Metabolites detected in untreated human corneal epithelial cells

Cultured human corneal epithelial cells, which form the outer layer of the cornea, were left untreated as the baseline for a study of blue-light injury. They were harvested by trypsinization and extracted with cold methanol/water. The extracts were profiled by untargeted reverse-phase liquid chromatography–mass spectrometry in positive and negative ion modes.

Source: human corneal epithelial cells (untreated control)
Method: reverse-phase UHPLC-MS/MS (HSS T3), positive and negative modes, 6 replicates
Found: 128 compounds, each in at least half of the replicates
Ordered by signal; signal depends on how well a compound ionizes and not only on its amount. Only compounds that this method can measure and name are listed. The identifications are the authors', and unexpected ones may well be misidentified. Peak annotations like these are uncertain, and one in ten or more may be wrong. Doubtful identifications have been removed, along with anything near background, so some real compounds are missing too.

Rank,Molecule
1,LPC 18:1
2,Arachidonic acid
3,Phenylalanine
4,LPE 18:1
5,LPC 16:0
6,Docosapentaenoic acid
7,Docosahexaenoic acid
8,Isoleucine
9,LPC 16:1
10,Malic acid
11,LPC 20:4
12,Proline
13,Lactic acid
14,CAR 2:0
15,LPI 16:0
16,LPC 18:2
17,CAR 16:0
18,Tyrosine
19,Valine
20,2-Methylbutyrylcarnitine
21,Glutathione
22,Uridine
23,Pantothenic acid
24,Sphingosine
25,Xanthine
26,Dimethylarginine
27,N-Acetylneuraminic acid
28,LPE 20:4
29,CAR 18:1
30,Methionine
31,FA 20:1
32,Glutamic acid
33,Pyroglutamic acid
34,LPE 18:0
35,Spermine
36,LPC 22:6
37,N-Acetylglucosamine
38,Hypoxanthine
39,Lysine
40,Citric acid
41,CAR 18:0
42,CAR 4:0
43,FA 22:4
44,Glyceric acid
45,Uracil
46,LPC 18:0
47,Xanthosine
48,LPE 16:1
49,Creatine
50,Nicotinamide
51,LPC 14:0
52,LPE 18:2
53,Kynurenine
54,LPE 16:0
55,Cysteine-glutathione disulfide
56,LPE 22:6
57,FAD
58,Glutathione disulfide
59,CAR 3:0
60,Leucine
61,Spermidine
62,Sphinganine
63,Palmitoylethanolamide
64,Glucose
65,CAR 6:0
66,Aspartic acid
67,Thymidine
68,Inosine
69,Pseudouridine
70,LPC 20:3
71,Riboflavin
72,Folic acid
73,Prostaglandin E2
74,1-Methyladenosine
75,CAR 14:0
76,2-Hydroxybutyric acid
77,Cer 34:2;O2
78,LPE P-18:0
79,N6-Acetyllysine
80,gamma-Glu-Leu
81,Citrulline
82,Histidine
83,Threonine
84,Arginine
85,Pyridoxine
86,Glycerophosphocholine
87,Carnitine
88,2-Methylguanosine
89,PE P-16:0/20:4
90,gamma-Glu-Phe
91,"N6,N6,N6-Trimethyllysine"
92,1-Methylnicotinamide
93,N-Acetylaspartic acid
94,Serine
95,Leu-Pro
96,Uric acid
97,Cer 32:1;O2
98,Stearoyl ethanolamide
99,Gly-Leu
100,N-Lactoyltyrosine
101,Taurine
102,Cys-Gly
103,PC 16:1_20:4
104,N-Acetylmethionine
105,Leu-Glu
106,Thiamine
107,Ornithine
108,Guanosine
109,Sorbitol
110,N-Lactoyl-phenylalanine
111,LPA 18:1
112,1-Methylguanosine
113,N-Lactoylleucine
114,2-Aminoadipic acid
115,PE 38:5
116,Val-Val
117,Pyridoxal
118,Leu-Val
119,1-Pyrroline-5-carboxylic acid
120,Pro-Pro
121,Val-Leu
122,PE P-16:0/22:6
123,Leu-Leu
124,PE 16:1_20:4
125,PE 40:7
126,N-Acetylglutamic acid
127,PE 36:4
128,HexCer 18:1;O2/16:0

Lysophospholipids, led by LPC 18:1, and free polyunsaturated fatty acids such as arachidonic, docosapentaenoic and docosahexaenoic acids rank near the top, together with phenylalanine and isoleucine. A series of acylcarnitines, glutathione and its oxidized form, and nucleosides are also detected, as expected for whole cultured cells.